Headspace volatiles in residues from predynastic Egyptian beer vats (c. 3600 BCE)

Residues scraped from the interiors of two large ceramic vats at Hierakonpolis, Egypt, were analysed. The vats belong to a brewing installation dated to about 3600 BCE. Archaeobotanical evidence from the site points to barley and emmer wheat as the cultivated cereals. Volatile compounds were sampled from the ground residue by headspace solid-phase microextraction and identified by gas chromatography–mass spectrometry.

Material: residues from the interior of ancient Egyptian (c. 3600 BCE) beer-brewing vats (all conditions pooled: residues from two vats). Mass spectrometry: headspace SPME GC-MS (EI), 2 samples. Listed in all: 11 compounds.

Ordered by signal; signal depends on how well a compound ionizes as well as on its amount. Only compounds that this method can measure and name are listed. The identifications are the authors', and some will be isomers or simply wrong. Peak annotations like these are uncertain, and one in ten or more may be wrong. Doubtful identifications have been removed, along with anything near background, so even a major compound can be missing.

Nonanoic acid; Caproic acid; 2-Methylbutyric acid: found in 1 of 2; Caprylic acid; Valeric acid: found in 1 of 2; Heptanoic acid; Benzoic acid; Capric acid; Decanal; Benzaldehyde: found in 1 of 2; Nonanal: found in 1 of 2.

Short- and medium-chain carboxylic acids lead the profile, including nonanoic, caproic, caprylic and valeric acids, along with branched 2-methylbutyric acid. Branched-chain acids of this kind are typical microbial and yeast products of amino-acid breakdown. After more than five millennia of burial, these compounds may come partly from lipid oxidation and later decay as well as from the original brew.